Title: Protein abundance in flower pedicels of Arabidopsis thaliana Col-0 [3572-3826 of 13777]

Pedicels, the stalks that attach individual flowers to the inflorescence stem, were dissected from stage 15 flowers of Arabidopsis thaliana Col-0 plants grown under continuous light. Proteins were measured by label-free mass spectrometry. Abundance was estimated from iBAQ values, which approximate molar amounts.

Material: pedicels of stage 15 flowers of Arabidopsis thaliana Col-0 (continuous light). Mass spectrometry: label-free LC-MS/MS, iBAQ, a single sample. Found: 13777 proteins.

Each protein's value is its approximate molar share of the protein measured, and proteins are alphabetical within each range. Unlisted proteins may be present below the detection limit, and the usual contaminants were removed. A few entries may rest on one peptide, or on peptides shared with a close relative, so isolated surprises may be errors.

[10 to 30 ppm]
5FCL (5-formyltetrahydrofolate cyclo-ligase, mitochondrial) [Q8L539]; AAE1 (Butanoate--CoA ligase AAE1) [F4HUK6]; AAPT1 (Choline/ethanolaminephosphotransferase 1) [O82567]; ABA2 (Xanthoxin dehydrogenase) [Q9C826]; ABCG7 (ABC transporter G family member 7) [Q9ZU35]; ABCI10 (ABC transporter I family member 10) [Q8H1R4]; ACCT1 (Acetyl-CoA acetyltransferase 1) [Q9FIK7]; AGD6 (Probable ADP-ribosylation factor GTPase-activating protein AGD6) [Q9M354]; AHASS2 (Acetolactate synthase small subunit 2, chloroplastic) [Q9FFF4]; AIH (Agmatine deiminase) [Q8GWW7]; AKHSDH2 (Bifunctional aspartokinase/homoserine dehydrogenase 2, chloroplastic) [O81852]; ALDH22A1 (Aldehyde dehydrogenase 22A1) [Q0WSF1]; AOC2 (Allene oxide cyclase 2, chloroplastic) [Q9LS02]; APC1 (Calcium-dependent mitochondrial ATP-magnesium/phosphate carrier protein 1) [Q9FLS8]; ARASP2 (Probable membrane metalloprotease ARASP2, chloroplastic) [O23053].
ASA1 (Anthranilate synthase alpha subunit 1, chloroplastic) [P32068]; At1g02080 (Uncharacterized protein At1g02080) [AT1G02080]; At1g02475 (Polyketide cyclase/dehydrase and lipid transport superfamily protein) [AT1G02475]; At1g03350 (BSD domain-containing protein) [AT1G03350]; At1g04040 (At1g04040/F21M11_2) [AT1G04040]; At1g11820 (Glucan endo-1,3-beta-glucosidase 1) [O65399]; At1g14060 ((thale cress) hypothetical protein) [AT1G14060]; At1g14820 (AT1G14820 protein) [AT1G14820]; At1g16000 (GAG1At protein) [AT1G16000]; At1g16870 (Small ribosomal subunit protein mS29) [AT1G16870]; At1g19450 (Sugar transporter ERD6-like 4) [Q93YP9]; At1g21770 (Acyl-CoA N-acyltransferases (NAT) superfamily protein) [AT1G21770]; At1g22630 (Uncharacterized protein) [AT1G22630]; At1g23460 (endo-polygalacturonase) [AT1G23460]; At1g23750 (F5O8.30 protein) [AT1G23750].
At1g26740 (Large ribosomal subunit protein bL32m) [AT1G26740]; At1g35420 (Carboxymethylenebutenolidase homolog) [AT1G35420]; At1g44820 (At1g44820) [AT1G44820]; At1g48100 (Polygalacturonase At1g48100) [Q949Z1]; At1g51560 (CREG-like beta-barrel domain-containing protein) [AT1G51560]; At1g56000 (FAD/NAD(P)-binding oxidoreductase family protein) [AT1G56000]; At1g60000 (AT1G60000 protein) [AT1G60000]; At1g60080 (Ribosomal RNA-processing protein 43) [AT1G60080]; AT1G64370; At1g64880 (S5 DRBM domain-containing protein) [AT1G64880]; At1g65020 (At1g65020) [AT1G65020]; At1g65295 (Ubiquitin carboxyl-terminal hydrolase) [AT1G65295]; At1g68220 (Aerobic coproporphyrinogen-III oxidase (DUF1218)) [AT1G68220]; At1g70570 (Anthranilate phosphoribosyltransferase) [AT1G70570]; At1g72690 (At1g72690) [AT1G72690].
At1g72910 (Disease resistance protein, putative) [AT1G72910]; At1g75170 (Sec14p-like phosphatidylinositol transfer family protein) [AT1G75170]; At2g03820 (60S ribosomal export protein NMD3) [AT2G03820]; At2g04410 (RPM1-interacting protein 4 (RIN4) family protein) [AT2G04410]; At2g04570 (GDSL esterase/lipase At2g04570) [Q9SJB4]; At2g15860 (DUF7798 domain-containing protein) [AT2G15860]; At2g16930 (50S ribosomal protein L27) [AT2G16930]; AT2G17240; At2g28680 (Cupin type-1 domain-containing protein) [AT2G28680]; At2g29340 (Tropinone reductase homolog At2g29340) [F4IKM1]; At2g33840 (Tyrosine--tRNA ligase 1, cytoplasmic) [Q8S9J2]; At2g34300 (Probable methyltransferase PMT25) [Q0WT31]; At2g34310 (Uncharacterized protein) [AT2G34310]; At2g34970 (Translation initiation factor eIF2B subunit epsilon) [AT2G34970]; At2g37020 (Translin family protein) [AT2G37020].
At2g38770 (Uncharacterized protein At2g38770) [AT2G38770]; At2g47370 (Calcium-dependent phosphotriesterase superfamily protein) [AT2G47370]; At3g01800 (Ribosome-recycling factor, chloroplastic) [AT3G01800]; At3g01850 (Ribulose-phosphate 3-epimerase) [AT3G01850]; At3g02740 (Peptidase A1 domain-containing protein) [AT3G02740]; At3g03776 (Hydroxyproline-rich glycoprotein family protein) [AT3G03776]; At3g05230 (Signal peptidase complex subunit 3A) [Q9MA96]; At3g06410 (Zinc finger CCCH domain-containing protein 34) [Q9SQU4]; At3g07140 (GPI transamidase component Gpi16 subunit family protein) [AT3G07140]; At3g09050 (8-amino-7-oxononanoate synthase) [AT3G09050]; At3g12080 (Uncharacterized protein At3g12080) [AT3G12080]; At3g15900 ((thale cress) hypothetical protein) [AT3G15900]; At3g16760 (At3g16760) [AT3G16760]; At3g17300 ((thale cress) hypothetical protein) [AT3G17300]; At3g22860 (Eukaryotic translation initiation factor 3 subunit C) [AT3G22860].
AT3G24200; At3g46220 (E3 UFM1-protein ligase 1 homolog) [Q9LX73]; At3g50270 (HXXXD-type acyl-transferase family protein) [AT3G50270]; At3g52610 (GATA zinc finger protein) [AT3G52610]; At3g59650 (Large ribosomal subunit protein mL43) [AT3G59650]; AT3G61540; At3g62010 (Metal ion-binding protein) [AT3G62010]; At4g01700 (Glycoside hydrolase family 19 catalytic domain-containing protein) [AT4G01700]; At4g12980 (Cytochrome b561 and DOMON domain-containing protein At4g12980) [Q9SV71]; AT4G15020; At4g16180 (Uncharacterized protein) [AT4G16180]; At4g23500 (Pectin lyase-like superfamily protein) [AT4G23500]; At4g26210 (Copia-like retroelement pol polyprotein) [AT4G26210]; At4g28300 (Formin-like protein (DUF1421)) [AT4G28300]; At4g29360 (Glucan endo-1,3-beta-glucosidase 12) [Q8VYE5].
At4g31360 (Uncharacterized protein AT4g31360) [AT4G31360]; At4g32605 (AT4G32605 protein) [AT4G32605]; At4g35320 ((thale cress) hypothetical protein) [AT4G35320]; At4g36530 (AT4G36530 protein) [AT4G36530]; At4g39880 (Large ribosomal subunit protein uL23m) [AT4G39880]; At5g01210 (AT5g01210/F7J8_190) [AT5G01210]; At5g01800 (Pulmonary surfactant-associated protein B) [AT5G01800]; At5g02280 (Trafficking protein particle complex subunit) [AT5G02280]; At5g04600 ((thale cress) hypothetical protein) [AT5G04600]; At5g07830 (Heparanase-like protein 1) [Q9FF10]; At5g14430 (Probable methyltransferase PMT9) [Q8VZV7]; At5g16870 (peptidyl-tRNA hydrolase) [AT5G16870]; At5g18200 (ADP-glucose phosphorylase) [Q9FK51]; At5g24260 (At5g24260) [AT5G24260]; At5g27560 (DUF1995 domain protein, putative (DUF1995)) [AT5G27560].
At5g27760 ((thale cress) hypothetical protein) [AT5G27760]; AT5G42150; At5g42470 (BRISC and BRCA1-A complex member 2) [AT5G42470]; At5g42770 ((thale cress) hypothetical protein) [AT5G42770]; At5g47570 (NADH dehydrogenase [ubiquinone] 1 beta subcomplex subunit 8, mitochondrial) [Q9FGK0]; At5g49980 (Transport inhibitor response 1-like protein) [Q9LTX2]; AT5G54940; At5g59250 (D-xylose-proton symporter-like 3, chloroplastic) [Q0WWW9]; At5g61820 (Stress up-regulated Nod 19 protein) [AT5G61820]; AT5G64670; At5g67150 (HXXXD-type acyl-transferase family protein) [AT5G67150]; ATE1 [AT1G13690]; ATEXO70D2 [AT1G54090]; ATJ2 (Chaperone protein dnaJ 2) [P42825]; BCHC2 (BEACH domain-containing protein C2) [F4IG73].
BGAL3 (Beta-galactosidase 3) [Q9SCV9]; BON2 (Protein BONZAI 2) [Q5S1W2]; CALS9 (Callose synthase 9) [Q9SFU6]; CIPK26 (CBL-interacting serine/threonine-protein kinase 26) [Q84VQ3]; CKL2 (Casein kinase 1-like protein 2) [Q9CAI5]; CML21 (Probable calcium-binding protein CML21) [Q52K82]; CML35 (Probable calcium-binding protein CML35) [P30188]; CML49 (Probable calcium-binding protein CML49) [Q8W4L0]; COG5 (Conserved oligomeric Golgi complex subunit 5) [Q9C9V9]; CPK10 (Calcium-dependent protein kinase 10) [Q9M9V8]; CSN4 (COP9 signalosome complex subunit 4) [Q8L5U0]; CSN6A (COP9 signalosome complex subunit 6a) [Q8W206]; CYSD2 (Bifunctional L-3-cyanoalanine synthase/cysteine synthase D2) [Q9SXS7]; D2HGDH (D-2-hydroxyglutarate dehydrogenase, mitochondrial) [O23240]; DELTA-OAT (Ornithine aminotransferase, mitochondrial) [Q9FNK4].
DGK7 (Diacylglycerol kinase 7) [F4JQ95]; DHAPRD (Glycerol-3-phosphate dehydrogenase [NAD(+)] 1, chloroplastic) [Q9SCX9]; DJA6 (Chaperone protein dnaJ A6, chloroplastic) [Q9SJZ7]; ECHIA (Probable enoyl-CoA hydratase 1, peroxisomal) [Q6NL24]; ELD1 (Glycosyltransferase-like KOBITO 1) [Q9C9Z9]; EMB1796 (Pentatricopeptide repeat-containing protein At3g49240, mitochondrial) [Q9M3A8]; EXLA1 (Expansin-like A1) [Q9LZT4]; FAHD1 (Oxaloacetate tautomerase FAHD1, mitochondrial) [Q93ZE5]; FATA (Oleoyl-acyl carrier protein thioesterase 1, chloroplastic) [Q42561]; FER (Receptor-like protein kinase FERONIA) [Q9SCZ4]; FH16 (Formin-like protein 16) [Q9FF15]; FLA18 (Fasciclin-like arabinogalactan protein 18) [Q93W32]; FLZ6 (FCS-Like Zinc finger 6) [Q9SGZ8]; FTRA1 (Ferredoxin-thioredoxin reductase subunit A1, chloroplastic) [Q9FHL4]; G6PD5 (Glucose-6-phosphate 1-dehydrogenase 5, cytoplasmic) [Q9LK23].
GAT1 (Thioredoxin M3, chloroplastic) [Q9SEU7]; GAUT7 (Probable galacturonosyltransferase 7) [Q9ZVI7]; GBF1 (G-box-binding factor 1) [P42774]; GGP3 (Gamma-glutamyl peptidase 3) [Q9M0A5]; GID8 (Protein GID8 homolog) [Q84WK5]; GNTI (Alpha-1,3-mannosyl-glycoprotein 2-beta-N-acetylglucosaminyltransferase) [Q9XGM8]; GRXC1 (Glutaredoxin-C1) [Q8L8T2]; HEMA1 (Glutamyl-tRNA reductase 1, chloroplastic) [P42804]; HINT4 (Bifunctional adenosine 5'-phosphosulfate phosphorylase/adenylylsulfatase HINT4) [Q84VV6]; HST (Shikimate O-hydroxycinnamoyltransferase) [Q9FI78]; IBR3 (Probable acyl-CoA dehydrogenase IBR3) [Q8RWZ3]; ILL1 (IAA-amino acid hydrolase ILR1-like 1) [P54969]; INVE (Alkaline/neutral invertase E, chloroplastic) [Q9FK88]; IQD2 (Protein IQ-DOMAIN 2) [Q93ZH7]; KAI2 (Probable esterase KAI2) [Q9SZU7].
KELP (RNA polymerase II transcriptional coactivator KELP) [O65155]; KIN13B (Kinesin-like protein KIN-13B) [Q940Y8]; KINUA (Kinesin-like protein KIN-UA) [Q9FZ06]; LCAT3 (Phospholipase A(1) LCAT3) [Q93V61]; LCY1 (Lycopene beta cyclase, chloroplastic) [Q38933]; LECRK41 (L-type lectin-domain containing receptor kinase IV.1) [O80939]; LFR (Armadillo repeat-containing protein LFR) [Q9LS90]; LSM8 (Sm-like protein LSM8) [Q8VYI0]; LUH (Transcriptional corepressor LEUNIG_HOMOLOG) [O48847]; LYSA1 (Diaminopimelate decarboxylase 1, chloroplastic) [Q949X7]; MAP1D (Methionine aminopeptidase 1D, chloroplastic/mitochondrial) [Q9FV50]; MKK5 (Mitogen-activated protein kinase kinase 5) [Q8RXG3]; MNS1 (Mannosyl-oligosaccharide 1,2-alpha-mannosidase MNS1) [Q9C512]; MORF1 (Multiple organellar RNA editing factor 1, mitochondrial) [O49429]; MTV1 (Protein MODIFIED TRANSPORT TO THE VACUOLE 1) [Q9C5H4].
NADP-ME1 (NADP-dependent malic enzyme 1) [O82191]; NAPRT1 (Nicotinate phosphoribosyltransferase 1) [Q8RWM2]; NCBP (Eukaryotic translation initiation factor NCBP) [Q9FK59]; NCER2 (Neutral ceramidase 2) [Q304B9]; ND2 (NADH-ubiquinone oxidoreductase chain 2) [O05000]; NDC1 (Alternative NAD(P)H-ubiquinone oxidoreductase C1, chloroplastic/mitochondrial) [Q8GXR9]; NPF5.1 (Protein NRT1/ PTR FAMILY 5.1) [Q8VZR7]; NSI (GCN5-related N-acetyltransferase 2, chloroplastic) [Q7X9V3]; NSP1 (Thiohydroximate-O-sulfate sulfur/sulfate-lyase (nitrile-forming) NSP1) [Q9SDM9]; NSP2 (Thiohydroximate-O-sulfate sulfur/sulfate-lyase (nitrile-forming) NSP2) [O49326]; NUDT14 (Nudix hydrolase 14, chloroplastic) [Q9SZ63]; NUDT26 (Nudix hydrolase 26, chloroplastic) [Q9CAF2]; NUP54 (Nuclear pore complex protein NUP54) [Q8GYF7]; NUP58 (Nuclear pore complex protein NUP58) [Q8RWH9]; NUP93A (Nuclear pore complex protein NUP93A) [O22224].
OFUT15 (O-fucosyltransferase 15) [F4HYR4]; OS9 (Protein OS-9 homolog) [Q8GWH3]; P4H1 (Prolyl 4-hydroxylase 1) [Q9ZW86]; P4H5 (Prolyl 4-hydroxylase 5) [Q24JN5]; PAB5 (Polyadenylate-binding protein 5) [Q05196]; PAE5 (Pectin acetylesterase 5) [Q9SR22]; PANK2 (Pantothenate kinase 2) [Q8L5Y9]; PAS1 (Peptidyl-prolyl cis-trans isomerase PASTICCINO1) [Q7DMA9]; PFD3 (Prefoldin subunit 3) [P57741]; PFK1 (ATP-dependent 6-phosphofructokinase 1) [Q9M0F9]; PLAT2 (PLAT domain-containing protein 2) [Q9SIE7]; PME59 (Probable pectinesterase/pectinesterase inhibitor 59) [Q9FHN5]; PNSL3 (Photosynthetic NDH subunit of lumenal location 3, chloroplastic) [Q9SGH4]; PPD2 (PsbP domain-containing protein 2, chloroplastic) [Q8VY52]; PRP31 (U4/U6 small nuclear ribonucleoprotein Prp31 homolog) [Q8RXN6].
PTI11 (PTI1-like tyrosine-protein kinase 1) [Q8H1G6]; PUB1 (Probable ubiquitin conjugation factor E4) [Q9LF41]; PUX10 (Plant UBX domain-containing protein 10) [Q9M0N1]; PUX4 (Plant UBX domain-containing protein 4) [Q8RWU7]; PVA41 (Vesicle-associated protein 4-1) [Q1ECE0]; PYG7 (Tetratricopeptide repeat domain-containing protein PYG7, chloroplastic) [B9DHG0]; RABA1A (Ras-related protein RABA1a) [P28185]; RABA5B (Ras-related protein RABA5b) [Q9SRS5]; RANGAP2 (RAN GTPase-activating protein 2) [Q9M651]; RAR1 (Cysteine and histidine-rich domain-containing protein RAR1) [Q9SE33]; RER2 (Protein RETICULATA-RELATED 2, chloroplastic) [Q9C9Z3]; RGTA1 (Geranylgeranyl transferase type-2 subunit alpha 1) [Q8VYB7]; RH37 (DEAD-box ATP-dependent RNA helicase 37) [Q84W89]; RH53 (DEAD-box ATP-dependent RNA helicase 53, mitochondrial) [Q9LUW5]; RNS1 (Ribonuclease 1) [P42813].
RPL2-C (Large ribosomal subunit protein uL2my, C-terminal part) [Q8VZU4]; RPL7A (Large ribosomal subunit protein uL30z) [Q9SAI5]; RPS15AE (Small ribosomal subunit protein uS8my) [Q9M0E0]; SCAMP3 (Secretory carrier-associated membrane protein 3) [Q9M5P2]; SCAMP4 (Secretory carrier-associated membrane protein 4) [Q9C6X2]; SCE1 (SUMO-conjugating enzyme SCE1) [Q42551]; SECE1 (Preprotein translocase subunit SECE1) [O23342]; sks12 [AT1G55570]; SNF4 (Sucrose nonfermenting 4-like protein) [Q944A6]; SPT6 (Transcription elongation factor SPT6 homolog) [A8MS85]; SR1IP1 (BTB/POZ domain-containing protein SR1IP1) [Q66GP0]; SR45 (Serine/arginine-rich splicing factor SR45) [Q9SEE9]; SRFR1 (Suppressor of RPS4-RLD 1) [F4JS25]; SRP-54C (Signal recognition particle subunit SRP54 3) [P49967]; SRP14 (Signal recognition particle 14 kDa protein) [O04421].
SS2 (Starch synthase 2, chloroplastic/amyloplastic) [Q9MAC8]; SSL5 (Protein STRICTOSIDINE SYNTHASE-LIKE 5) [Q9CAZ7]; SUB1 [AT4G08810]; SULTR3;1 (Sulfate transporter 3.1) [Q9SV13]; SUN1 (SUN domain-containing protein 1) [Q9FF75]; TRM9 (tRNA (carboxymethyluridine(34)-5-O)-methyltransferase) [Q94A09]; TRN2 (Protein TORNADO 2) [Q9FIQ5]; TS2 (Threonine synthase 2, chloroplastic) [Q9SSP5]; UGT80A2 (Sterol 3-beta-glucosyltransferase UGT80A2) [Q9M8Z7]; UKL4 (Uridine kinase-like protein 4) [O65583]; UXS4 (UDP-glucuronic acid decarboxylase 4) [Q8S8T4]; VPS51 (Vacuolar protein sorting-associated protein 51 homolog) [Q0WQ75]; XCT (Protein XAP5 CIRCADIAN TIMEKEEPER) [Q8H110]; XXT1 (Xyloglucan 6-xylosyltransferase 1) [Q9LZJ3]; YIP4B (Protein YIP4b) [Q93VH1].